# Metabolites identified in fresh leaves of Assam tea (Camellia sinensis) accessions

Fresh leaves were taken from two Assam tea (Camellia sinensis) accessions that differ in their content of strictinin, a hydrolyzable tannin built from a galloylated glucose core. The leaves were frozen, freeze-dried and extracted in cold methanol, acetonitrile and water. The extracts were then profiled by untargeted liquid chromatography–mass spectrometry in positive and negative ion modes. Compounds were named by matching against general and plant-specific spectral libraries.

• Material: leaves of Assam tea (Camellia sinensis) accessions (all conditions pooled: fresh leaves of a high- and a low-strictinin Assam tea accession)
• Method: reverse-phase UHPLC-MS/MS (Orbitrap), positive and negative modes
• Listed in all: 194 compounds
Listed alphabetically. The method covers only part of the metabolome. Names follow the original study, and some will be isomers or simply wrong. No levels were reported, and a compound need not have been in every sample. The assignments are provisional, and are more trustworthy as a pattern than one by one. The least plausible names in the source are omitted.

(Z)-3-Hexenyl beta-D-glucopyranoside; 1-Aminocyclopropanecarboxylic acid; 1-Caffeoyl-beta-D-glucose; 2-Isopropylmalic acid; 3,3'-Digalloylprocyanidin B2; 3,4-Dihydroxybenzaldehyde; 3-Isopropylmalic acid; 3-Methylxanthine; 4-Hydroxybenzoic acid; 4-Hydroxycinnamic acid; 4-p-Coumaroylquinic acid; 5-Caffeoylquinic acid; 6-O-Galloylglucose; 6-Phosphogluconic acid; 7-Methylxanthine; 9,10,13-TriHOME; 9,12,13-TriHOME; 9-OxoODE; 9-OxoOTrE; Abscisic acid; Abscisic acid glucose ester; Adenosine; Afzelechin; Ala-Tyr; alpha-Dimorphecolic acid.
Anthranilic acid; Apigenin; Apigenin glucoside arabinoside; Arabinose; Asparagine; Aspartic acid; Assamicain A; Assamicain C; Astragalin; Caffeic acid; Catechin; Catechin gallate; Chlorophyllide a; Choline; Citric acid; Coumaroyl hexoside; Cryptochlorogenic acid; Cytidine; Deoxyadenosine; Deoxyguanosine; DG 18:1_18:3; DGDG 18:1_18:3; Dihydrokaempferol; Ellagic acid; Epiafzelechin.
Epiafzelechin 3-gallate; Epicatechin gallate; Epigallocatechin; Epigallocatechin 3-O-(3-O-methyl)gallate; Epigallocatechin gallate; Ferulic acid; Fumaric acid; GABA; Gallic acid; Galloyl glucose; Gluconic acid; Glucose; Glutamic acid; Glutamine; Glutathione disulfide; Gly-Phe; Gly-Tyr; Glycerophosphocholine; Glycerophosphoinositol; Glycolic acid; Guanosine; Hexuronic acid; Hyperoside; Ile-Ala; Ile-Gly.
IMP; Isochlorogenic acid B; Isocitric acid; Isoneotheaflavin; Isoquercitrin; Isoschaftoside; Isotheaflavin; Isovitexin; Jasmonic acid; Jasmonoylisoleucine; Kaempferol; Ketoleucine; Leu-Ala; Leu-Gln; Leu-Leu; Leu-Phe; Leu-Pro; Leu-Thr; Leu-Val; Linalool 3,7-oxide beta-primeveroside; LPA 18:3; LPC 16:0; LPC 16:1; LPC 18:0; LPC 18:1.
LPC 18:2; LPC 18:3; LPE 16:0; LPE 18:0; LPE 18:1; LPE 18:2; LPE 18:3; LPG 18:3; LPI 16:0; LPI 18:1; LPI 18:2; LPI 18:3; Luteolin; Lys-Asp; Lysine; Malic acid; Malonic acid; Methyl gallate; MG 16:0; MG 18:0; MG 18:1; MG 18:2; MG 18:3; MGDG 16:0_18:3; MGDG 16:1_18:3.
MGMG 18:2; MGMG 18:3; Myricetin; Myricetin 3-glucoside; Naringenin; Neotheaflavin 3-gallate; Nicotinamide; Oxalic acid; Pantothenic acid; PC 16:0_18:2; PC 16:0_18:3; PC 18:2_18:2; PE 16:0_18:2; PE 18:2_18:3; PG 16:0_16:1; PG 16:0_18:3; PG 16:1_18:3; PG 36:4; Phaseic acid; Phenylalanine; Phenylethyl primeveroside; Pheophorbide A; Proanthocyanidin; Procyanidin B2; Procyanidin C1.
Prodelphinidin B; Proline; Protocatechuic acid; Pyroglutamic acid; Pyruvic acid; Quercetin; Quercitrin; Quinic acid; Riboflavin; Rutin; Salicylic acid; Schaftoside; Sedoheptulose 7-phosphate; Serine; Shikimic acid; SQDG 16:0_18:1; SQDG 16:0_18:3; SQDG 18:3_18:3; Strictinin; Succinic acid; Sucrose; Theaflavin; Theaflavin 3-gallate; Theaflavin digallate; Theaflavin monogallate.
Theanine; Theasinensin A; Theasinensin B; Theobromine; Theogallin; Threonic acid; Threonine; Tryptophan; Tyrosine; UMP; Uracil; Uridine; Val-Gly; Val-Leu; Val-Tyr; Val-Val; Valine; Vicenin 2; Vitexin.

The identifications include familiar tea leaf constituents: flavan-3-ols such as epigallocatechin gallate, theanine, methylxanthines, and the galloylglucose branch, represented by gallic acid, galloyl glucose, 6-O-galloylglucose and strictinin. Galactolipids and sulfolipids from chloroplast membranes also appear, as do chlorophyll breakdown products. Theaflavins and theasinensins usually form when catechins oxidize, so in fresh leaves they may partly reflect oxidation during handling or extraction.